## Serum metabolites of regular coffee drinkers versus non-coffee drinkers with knee osteoarthritis

Serum was collected from adults with knee osteoarthritis, some of whom drank coffee regularly (about 300 mg of caffeine a day on at least five days a week) and some of whom never drank coffee. The groups were matched for age, sex, body mass index and radiographic severity. Caffeine is broken down mainly in the liver by the enzyme CYP1A2, which removes methyl groups to give paraxanthine and smaller amounts of theobromine and theophylline.

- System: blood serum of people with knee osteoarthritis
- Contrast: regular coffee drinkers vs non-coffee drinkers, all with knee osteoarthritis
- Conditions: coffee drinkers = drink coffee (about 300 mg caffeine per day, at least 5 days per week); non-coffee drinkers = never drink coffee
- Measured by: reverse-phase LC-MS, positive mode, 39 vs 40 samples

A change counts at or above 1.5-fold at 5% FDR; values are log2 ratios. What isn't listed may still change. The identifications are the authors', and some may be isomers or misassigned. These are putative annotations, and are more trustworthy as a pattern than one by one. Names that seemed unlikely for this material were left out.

Of 60 compounds tested, 2 were higher and none lower in “coffee drinkers” than in “non-coffee drinkers”.

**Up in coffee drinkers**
metabolite	log2_fold_change
Theobromine	+4.9
Caffeine	+2.6

Two compounds that rise in coffee drinkers are both methylxanthines: caffeine and its demethylated product theobromine, which shows the larger fold difference of the two. Theobromine also comes from cocoa and tea, so diet other than coffee contributes to its level in both groups. Non-coffee drinkers were defined only as never drinking coffee, so caffeine from other drinks in that group cannot be ruled out.